**Metabolites detected in liver of obese male mice after sleeve gastrectomy or sham surgery on diets varying in protein (HILIC negative mode)**

Male C57BL/6J mice were made obese on a Western-style high-fat diet and then given either a sleeve gastrectomy, a bariatric operation that removes most of the stomach, or a sham operation. Afterwards they were fed diets supplying 7%, 21% or 36% of calories as protein. Liver extracts were analysed by hydrophilic interaction chromatography with mass spectrometry in negative ion mode, and this page lists the compounds identified across all samples.

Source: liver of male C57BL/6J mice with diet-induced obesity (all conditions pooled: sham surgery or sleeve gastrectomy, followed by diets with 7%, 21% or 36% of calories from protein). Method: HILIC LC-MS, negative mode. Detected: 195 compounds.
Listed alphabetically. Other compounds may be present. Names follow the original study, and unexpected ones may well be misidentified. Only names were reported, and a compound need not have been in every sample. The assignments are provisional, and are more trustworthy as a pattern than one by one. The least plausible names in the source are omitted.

1-Methylhistidine
12,13-DiHOME
2'-Deoxyinosine
2-Aminoadipic acid
2-Aminobutyric acid (tentative)
2-Hydroxy-3-methylbutyric acid
2-Hydroxybutyric acid
2-Oxoadipic acid
2-Oxoglutaric acid
3-Aminoisobutyric acid
3-Hydroxy-3-methylglutaric acid
3-Hydroxybutyric acid
3-Methyl-2-oxobutanoic acid (tentative)
3-Phosphoglyceric acid
4-Hydroxyphenylpyruvic acid
4-Pyridoxic acid
9,10-DiHOME
Adenosine
ADMA
ADP
Alanine
Allantoin
alpha-Tocopherol
AMP
Arachidic acid
Arginine
Argininosuccinic acid
Asparagine
Aspartic acid
Azelaic acid
Behenic acid
Bilirubin (tentative)
Biliverdin
Butyric acid
Capric acid
Caprylic acid
Carnitine
CDP-ethanolamine
Chenodeoxycholic acid
Cholesterol sulfate
Cholic acid
Citric acid
Corticosterone
Creatine
Cresol sulfate
Cystathionine
Cysteine
Cysteine-glutathione disulfide (tentative)
Cystine
Cytidine
Deoxyadenosine
Deoxycholic acid
Deoxycytidine
Deoxyuridine
Dihydroorotic acid (tentative)
Dihydrouracil
Dihydroxyacetone phosphate
Dimethylarginine
Dimethylglycine
Erythritol
FA 14:1
FA 16:1
FA 18:1
FA 18:2
FA 18:3
FA 20:1
FA 20:2
FA 20:3
FA 20:4
FA 20:5
FA 22:5
FA 22:6
FA 24:1
FMN (tentative)
Fructose 6-phosphate
Fumaric acid
GABA
GDP-mannose
Glu-Glu
Glu-Gly (tentative)
Gluconic acid
Glucose
Glucuronic acid
Glutamic acid
Glutamine
Glutaric acid
Glutarylcarnitine
Glutathione disulfide
Gly-Leu
Gly-Pro (tentative)
Gly-Tyr (tentative)
Glyceric acid
Glycerol 2-phosphate
Glycerol 3-phosphate
Glycerophosphoethanolamine
Glycerophosphoinositol (tentative)
Glycine
Glycocholic acid
Glycodeoxycholic acid
Glycolic acid
Glycoursodeoxycholic acid
GMP
Guanidoacetic acid
Guanosine
Heptadecanoic acid
Hexanoylglycine
Hippuric acid
Histidine
Hydrocinnamic acid
Hydroxyphenylacetic acid
Hyodeoxycholic acid
Hypotaurine
IMP
Indole-3-acetic acid
Indolelactic acid
Indoxyl sulfate
Isobutyric acid (tentative)
Isoleucine
Ketoleucine
Kynurenic acid
Lactic acid
Lauric acid
Leu-Ala (tentative)
Leu-Ser (tentative)
Leucine
Lignoceric acid
Lithocholic acid
LPE 18:0
LPE 18:1
LPE 18:2
LPE 20:4
LPE 22:6
Lysine
Malic acid
Malonic acid
Mannose
Methionine
myo-Inositol
Myristic acid
N-Acetylalanine
N-Acetylaspartic acid
N-Acetylneuraminic acid
N-Formylkynurenine (tentative)
Ophthalmic acid
PA 36:2
Palmitic acid
Pantothenic acid
PE 40:4
PE P-18:1/18:1
PE P-18:1/22:6
Pentadecanoic acid
PG 34:1
PG 34:2
PG 36:2
PG 38:4
Phenylalanine
Phosphocreatine
PI 34:2
PI 38:5
Pipecolic acid
Proline
Pseudouridine
Pyridoxal
Pyridoxamine (tentative)
Pyrophosphate (tentative)
Pyruvic acid
Riboflavin
Ribose
Ribose 5-phosphate
S-Adenosylhomocysteine
Saccharopine
Sarcosine
Sedoheptulose 7-phosphate
Serine
Sorbitol
Stearic acid
Succinic acid
Taurochenodeoxycholic acid
Taurodeoxycholic acid
Taurolithocholic acid
Thiamine pyrophosphate
Threonine
Thymidine
Thymine
Tryptophan
Tyrosine
UDP-glucose
UDP-N-acetylglucosamine
UMP
Uracil
Uridine
Urocanic acid
Valine
Xanthine
Xanthosine

The list spans central carbon metabolism (glycolytic and pentose phosphate intermediates, citric acid cycle acids), amino acids and their breakdown products, and urea cycle intermediates such as argininosuccinic acid. It also includes free and conjugated bile acids, among them hyodeoxycholic acid, which is typical of mice. Indoxyl sulfate, cresol sulfate and hippuric acid are formed, largely in the liver, from precursors that gut microbes make and that reach the liver through the portal blood.